Lipid species identified in mouse liver after bile duct ligation or sham surgery by positive-mode C30 LC-MS

Bile duct ligation ties off the common bile duct so that bile acids back up into the liver, a standard mouse model of obstructive cholestatic liver injury. Livers were taken one week after ligation or a sham operation. The mice included hepatocyte-specific knockouts of Acer3 and floxed littermate controls. Acer3 encodes an alkaline ceramidase that breaks down unsaturated ceramides into sphingosine and a fatty acid.

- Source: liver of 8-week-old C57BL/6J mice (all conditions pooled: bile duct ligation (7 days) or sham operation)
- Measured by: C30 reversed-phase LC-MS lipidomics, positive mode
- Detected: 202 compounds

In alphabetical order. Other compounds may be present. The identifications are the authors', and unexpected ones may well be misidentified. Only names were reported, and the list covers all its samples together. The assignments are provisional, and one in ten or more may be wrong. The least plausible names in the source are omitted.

- CE 22:6
- Cer 18:0;O2/22:0
- Cer 18:0;O2/24:0
- Cer 18:0;O2/24:1
- Cer 18:1;O2/16:0
- Cer 18:1;O2/18:0
- Cer 18:1;O2/20:0
- Cer 18:1;O2/22:0
- Cer 18:1;O2/24:0
- Cer 18:1;O2/24:1
- Coenzyme Q9
- DG 14:0_18:2
- DG 16:0_18:1
- DG 16:0_18:2
- DG 16:0_18:3
- DG 16:0_20:4
- DG 16:0_22:6
- DG 16:1_18:2
- DG 18:0_18:1
- DG 18:0_18:2
- DG 18:0_20:4
- DG 18:0_22:6
- DG 18:1_18:1
- DG 18:1_18:2
- DG 18:1_20:4
- DG 18:1_22:6
- DG 18:2_18:2
- GlcCer 18:1;O2/16:0
- GlcCer 18:1;O2/22:0
- GlcCer 18:1;O2/24:0
- GlcCer 18:1;O2/24:1
- LPC 14:0
- LPC 15:0
- LPC 16:0
- LPC 16:1
- LPC 17:0
- LPC 18:0
- LPC 18:1
- LPC 18:2
- LPC 20:3
- LPC 20:4
- LPC 20:5
- LPC 22:5
- LPC 22:6
- LPE 16:0
- LPE 18:0
- LPE 18:1
- LPE 18:2
- LPE 20:4
- LPE 22:6
- LPI 18:0
- LPI 20:4
- PC 16:0_16:0
- PC 16:0_18:1
- PC 16:0_18:2
- PC 16:0_18:3
- PC 16:0_20:4
- PC 16:0_20:5
- PC 16:0_22:6
- PC 16:1_18:2
- PC 18:0_18:2
- PC 18:0_20:3
- PC 18:0_20:4
- PC 18:0_20:5
- PC 18:0_22:4
- PC 18:0_22:5
- PC 18:0_22:6
- PC 18:1_20:3
- PC 18:1_20:4
- PC 18:1_22:6
- PC 18:2_18:2
- PC 18:2_20:4
- PC 32:1
- PC 34:0
- PC 36:1
- PC 36:3
- PC 38:7
- PC 40:4
- PC O-34:1
- PC O-34:2
- PC O-36:4
- PC O-38:4
- PC O-38:6
- PE 16:0_16:1
- PE 16:0_18:1
- PE 16:0_18:2
- PE 16:0_20:4
- PE 16:0_20:5
- PE 16:0_22:6
- PE 16:1_18:2
- PE 16:1_20:4
- PE 16:1_22:6
- PE 18:0_18:1
- PE 18:0_18:2
- PE 18:0_20:3
- PE 18:0_20:4
- PE 18:0_20:5
- PE 18:0_22:4
- PE 18:0_22:5
- PE 18:0_22:6
- PE 18:1_18:1
- PE 18:1_18:2
- PE 18:1_20:4
- PE 18:1_22:5
- PE 18:1_22:6
- PE 18:2_18:2
- PE 18:2_20:4
- PE 18:2_22:6
- PE 34:0
- PE 36:6
- PE P-16:0_20:4
- PE P-16:0_22:4
- PE P-16:0_22:6
- PE P-18:0_18:2
- PE P-18:0_20:4
- PE P-18:0_22:4
- PE P-18:0_22:6
- PE P-18:1_18:1
- PE P-18:1_20:4
- PG 18:0_18:2
- PG 18:2_18:2
- PI 16:0_18:2
- PI 16:0_20:3
- PI 16:0_20:4
- PI 16:0_22:6
- PI 18:0_18:2
- PI 18:0_20:3
- PI 18:0_20:4
- PI 18:0_22:4
- PI 18:0_22:5
- PI 18:0_22:6
- PI 18:1_18:2
- PI 18:1_20:4
- PI 34:1
- PS 18:0_20:4
- PS 18:0_22:4
- PS 18:0_22:6
- SM 18:1;O2/16:0
- SM 18:1;O2/22:0
- SM 18:1;O2/23:0
- SM 18:1;O2/24:0
- SM 18:1;O2/24:1
- SM 34:0;O2
- SM 36:1;O2
- SM 38:1;O2
- SM 40:0;O2
- SM 40:2;O2
- SM 42:0;O2
- SM 42:2;O2
- Sphinganine
- Sphingosine
- TG 14:0_16:0_18:3
- TG 16:0_16:0_16:0
- TG 16:0_16:0_18:1
- TG 16:0_16:0_18:2
- TG 16:0_16:0_18:3
- TG 16:0_16:0_20:3
- TG 16:0_16:0_20:4
- TG 16:0_16:0_22:6
- TG 16:0_16:1_18:1
- TG 16:0_16:1_18:2
- TG 16:0_18:0_18:2
- TG 16:0_18:0_20:4
- TG 16:0_18:1_18:1
- TG 16:0_18:1_18:2
- TG 16:0_18:1_18:3
- TG 16:0_18:1_20:4
- TG 16:0_18:1_22:4
- TG 16:0_18:1_22:5
- TG 16:0_18:1_22:6
- TG 16:0_18:2_18:3
- TG 16:0_18:2_20:4
- TG 16:0_18:2_20:5
- TG 16:0_18:2_22:6
- TG 16:0_20:4_22:6
- TG 16:1_18:1_18:2
- TG 16:1_18:1_18:3
- TG 16:1_18:2_18:2
- TG 16:1_18:2_18:3
- TG 16:1_18:2_20:4
- TG 18:0_18:0_18:1
- TG 18:0_18:0_18:2
- TG 18:0_18:0_20:4
- TG 18:0_18:0_22:6
- TG 18:0_18:1_18:1
- TG 18:0_18:1_18:2
- TG 18:0_18:1_20:3
- TG 18:0_18:1_20:4
- TG 18:0_18:1_22:4
- TG 18:0_18:1_22:6
- TG 18:0_18:2_18:2
- TG 18:0_18:2_22:6
- TG 18:0_20:4_22:6
- TG 18:1_18:1_18:1
- TG 18:1_18:1_18:2
- TG 18:1_18:1_22:6
- TG 18:1_18:2_18:2
- TG 18:1_18:2_18:3
- TG 18:1_18:2_20:3
- TG 18:1_18:2_20:4
- TG 18:2_18:2_18:2
- TG 18:2_18:2_22:6

The catalogue covers the main lipid classes of liver: triacylglycerols and diacylglycerols, phosphatidylcholines and phosphatidylethanolamines (including ether-linked and plasmalogen forms), phosphatidylinositols, lysophospholipids, and sphingolipids from sphinganine and sphingosine through ceramides and glucosylceramides to sphingomyelins. Many species carry arachidonate (20:4) or docosahexaenoate (22:6). Coenzyme Q9, the main ubiquinone in mice, was also identified.